Title: PC 38:1

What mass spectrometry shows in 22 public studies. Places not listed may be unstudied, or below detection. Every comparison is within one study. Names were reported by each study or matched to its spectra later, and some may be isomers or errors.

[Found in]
* blood plasma (Homo sapiens) | 4 studies
* liver (Mus musculus) | 2 studies
* heart (Mus musculus) | 2 studies
* wing (Bombyx mori) | 1 study
* young adult (Caenorhabditis elegans) | 1 study
* whole adult fly (Drosophila melanogaster) | 1 study
* foreskin fibroblasts (Homo sapiens) | 1 study
* Huh7 cells (Homo sapiens) | 1 study
* neuroblastoma PDX-derived organoid cells (Homo sapiens) | 1 study
* breast milk (Homo sapiens) | 1 study
* blood serum (Homo sapiens) | 1 study
* esophageal squamous cell carcinoma cells (Homo sapiens) | 1 study
* blood plasma (Macaca fascicularis with Plasmodium knowlesi) | 1 study
* bone marrow plasma (Macaca fascicularis with Plasmodium knowlesi) | 1 study
* blood plasma (Macaca mulatta with Plasmodium knowlesi) | 1 study
* C2C12 cells (Mus musculus) | 1 study
* ovary (Mytilus edulis) | 1 study
* testis (Mytilus edulis) | 1 study

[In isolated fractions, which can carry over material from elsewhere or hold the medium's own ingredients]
* bone marrow, blood plasma (Macaca mulatta with Plasmodium knowlesi) | 1 study

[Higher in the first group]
* beta-mercaptoethanol plus IKE vs IKE alone (24 h) — human SU-DHL-6 diffuse large B cell lymphoma cells — 1.6× (n=3)

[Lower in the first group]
* moderate vs mild COVID-19 — serum of hospitalized COVID-19 patients — 1.7× (n=16)
* hepatocyte PGC-1α4 overexpression vs Alb-Cre control, females on MASLD diet — liver of female mice fed a high-fat, high-fructose, cholesterol-rich diet — 1.5× (n=10)
* hepatocyte PGC-1α4 overexpression vs Alb-Cre control, males on MASLD diet — liver of male mice fed a high-fat, high-fructose, cholesterol-rich diet — 1.7× (n=11)
* 500 nM IKE vs DMSO (24 h) — human SU-DHL-6 diffuse large B cell lymphoma cells — 1.7× (n=3)
* 1 µM IKE vs DMSO (24 h) — human SU-DHL-6 diffuse large B cell lymphoma cells — 1.9× (n=3)